# TG 18:1_20:1_22:1

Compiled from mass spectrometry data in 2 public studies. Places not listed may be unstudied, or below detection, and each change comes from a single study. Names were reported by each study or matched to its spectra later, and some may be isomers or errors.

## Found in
• shoot (Arabidopsis thaliana)  2 studies

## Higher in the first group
• 100 ng/ml tunicamycin vs 0.01% DMSO mock, wild type — shoots of 14-day-old Arabidopsis thaliana seedlings grown in vitro — 2-fold (n=6)
• 30 ng/ml tunicamycin vs 0.003% DMSO mock, ire1a ire1b double mutant — shoots of 14-day-old Arabidopsis thaliana seedlings grown in vitro — 4-fold (n=6)
• 100 ng/ml tunicamycin vs 0.01% DMSO mock, ire1a ire1b double mutant — shoots of 14-day-old Arabidopsis thaliana seedlings grown in vitro — 14-fold (n=6)
• ire1a ire1b double mutant vs wild type, both on 30 ng/ml tunicamycin — shoots of 14-day-old Arabidopsis thaliana seedlings grown in vitro — 3.5-fold (n=6)
• ire1a ire1b double mutant vs wild type, both on 100 ng/ml tunicamycin — shoots of 14-day-old Arabidopsis thaliana seedlings grown in vitro — 19-fold (n=6)
• tunicamycin (100 ng/ml) vs DMSO, ire1a ire1b double mutant — shoots of 14-day-old Arabidopsis thaliana seedlings grown in vitro — 12-fold (n=6)
• ire1a ire1b double mutant vs wild type, both on tunicamycin — shoots of 14-day-old Arabidopsis thaliana seedlings grown in vitro — 3.5-fold (n=6)

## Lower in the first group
• IRE1A-complemented vs ire1a ire1b double mutant, both on tunicamycin — shoots of 14-day-old Arabidopsis thaliana seedlings grown in vitro — 3.5-fold (n=6)
• IRE1B-complemented vs ire1a ire1b double mutant, both on tunicamycin — shoots of 14-day-old Arabidopsis thaliana seedlings grown in vitro — 2.6-fold (n=6)